Title: PC 40:2

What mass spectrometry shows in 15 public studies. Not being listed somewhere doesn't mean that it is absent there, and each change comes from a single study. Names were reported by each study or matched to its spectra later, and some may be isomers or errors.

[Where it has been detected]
  wing (Bombyx mori): 1 study
  young adult (Caenorhabditis elegans): 1 study
  Huh7 cells (Homo sapiens): 1 study
  neuroblastoma PDX-derived organoid cells (Homo sapiens): 1 study
  blood serum (Homo sapiens): 1 study
  esophageal squamous cell carcinoma cells (Homo sapiens): 1 study
  blood plasma (Homo sapiens): 1 study
  monocyte-derived macrophages (Homo sapiens with Mycobacterium tuberculosis): 1 study
  blood plasma (Macaca fascicularis with Plasmodium knowlesi): 1 study
  bone marrow plasma (Macaca fascicularis with Plasmodium knowlesi): 1 study
  blood plasma (Macaca mulatta with Plasmodium knowlesi): 1 study
  heart (Mus musculus): 1 study
  blood plasma (Mus musculus): 1 study
  alveolar macrophages (Mus musculus): 1 study
  ovary (Mytilus edulis): 1 study
  testis (Mytilus edulis): 1 study
  blood plasma (Rattus norvegicus): 1 study

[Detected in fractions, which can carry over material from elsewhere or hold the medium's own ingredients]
  bone marrow, blood plasma (Macaca mulatta with Plasmodium knowlesi): 1 study